Blood plasma metabolites in rheumatoid arthritis patients not responding to treatment versus healthy adults (HILIC LC-MS, positive mode)

Fasting plasma from rheumatoid arthritis patients with moderate to high disease activity (by DAS28) despite at least one disease-modifying antirheumatic drug was compared with plasma from healthy adults. Patient samples came from a hospital's stored residual specimens. Metabolites were profiled by untargeted HILIC–mass spectrometry in positive ion mode.

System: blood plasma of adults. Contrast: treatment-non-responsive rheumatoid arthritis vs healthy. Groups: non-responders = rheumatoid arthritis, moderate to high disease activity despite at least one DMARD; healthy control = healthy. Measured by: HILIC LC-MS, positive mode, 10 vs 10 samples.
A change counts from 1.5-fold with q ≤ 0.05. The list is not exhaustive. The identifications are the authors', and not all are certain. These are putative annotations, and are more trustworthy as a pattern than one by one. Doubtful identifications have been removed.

Of 61 compounds tested, none was higher and 3 lower in “non-responders” than in “healthy control”.

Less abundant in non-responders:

| Metabolite | Fold |
| --- | --- |
| 1-Methyladenosine | 2.1x |
| Bilirubin | 2.1x |
| CAR 10:0;OH | 1.5x |

1-Methyladenosine, bilirubin and a hydroxylated decanoylcarnitine are lower in the non-responding patients. Patients who responded to treatment show much of the same shift, so it likely relates to rheumatoid arthritis or its medication generally rather than to treatment failure specifically.